== (R)-Equol ==

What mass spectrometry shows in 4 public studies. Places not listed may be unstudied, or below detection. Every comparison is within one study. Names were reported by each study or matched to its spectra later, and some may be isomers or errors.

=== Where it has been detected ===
• rectal contents (Bos taurus): 1 study
• blood serum (Bos taurus): 1 study
• feces (Cervus elaphus): 1 study
• feces (Sus scrofa): 1 study